Metabolites in serum from healthy adults, positive-ion LC-MS

Fasting morning blood was drawn from healthy adults attending a routine physical examination, who served as matched controls in a study of liver cirrhosis. Serum metabolites were extracted with cold methanol and acetonitrile and profiled by untargeted reverse-phase UPLC with high-resolution tandem mass spectrometry in positive ion mode. This mode favours amino acids, amines, acylcarnitines and choline-containing lipids.

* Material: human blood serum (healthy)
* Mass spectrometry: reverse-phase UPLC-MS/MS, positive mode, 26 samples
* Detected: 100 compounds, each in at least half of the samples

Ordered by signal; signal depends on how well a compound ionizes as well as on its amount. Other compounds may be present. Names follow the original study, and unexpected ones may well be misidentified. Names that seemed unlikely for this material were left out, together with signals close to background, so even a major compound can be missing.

Tryptophan; Isoleucine; Phenylalanine; Valine; Creatinine; Carnitine; Tyrosine; Creatine; Choline; Betaine; CAR 2:0; Proline; SM 34:1;O2; CAR 10:0; Uric acid.
Glutamine; Methionine sulfoxide; Caffeine; Docosahexaenoic acid; LPC O-16:0; S1P d18:1; Glutamic acid; Lysine; Paraxanthine; Pyroglutamic acid; gamma-Glu-Leu; Oleic acid; Pipecolic acid; 5-Hydroxyindoleacetic acid; CAR 16:0.
CAR 12:0; Kynurenine; CAR 6:0; Histidine; Phenylacetylglutamine; Indole-3-acetic acid; Ornithine; Cortisol; Hippuric acid; Arginine; Indolelactic acid; Asp-Leu; Dihomo-gamma-linolenic acid; PC 16:0_16:0; PE 18:1_18:1.
Dimethylarginine; Citrulline; Glycochenodeoxycholic acid; Methionine; Theophylline; MG 18:1; Theobromine; FA 22:4; Palmitoleic acid; Hypoxanthine; 2-Aminoadipic acid; 5-Hydroxytryptophan; 3-Methylhistidine; Bilirubin; Cortisone.
2-Oxoglutaric acid; LPC O-18:0; Trimethylamine N-oxide; Asparagine; MG 18:2; Pantothenic acid; Sphingosine; Homoarginine; Leu-Leu; N-Acetylvaline; gamma-Glu-Tyr; Lithocholic acid; Glycocholic acid; N-Acetylornithine; N6-Methyllysine.
N2,N2-Dimethylguanosine; Nicotinuric acid; Xanthine; 1-Methylguanine; Trigonelline; Oleoyl ethanolamide; N6,N6,N6-Trimethyllysine; Anthranilic acid; N1-Acetylspermidine; Leu-Val; 12,13-DiHOME; Sphinganine; Capryloylglycine; 4-Acetamidobutanoic acid; LPC 18:1.
1-Methylxanthine; Benzoic acid; Indoleacrylic acid; AMP; Homocitrulline; Cotinine; Corticosterone; 5'-Methylthioadenosine; Riboflavin; N-Acetyltryptophan.

Aromatic and branched-chain amino acids dominate: tryptophan, isoleucine, phenylalanine and valine. Creatinine, carnitine, creatine, choline and betaine follow, along with short- and medium-chain acylcarnitines. Caffeine, paraxanthine and cotinine reflect coffee drinking and tobacco exposure among the donors.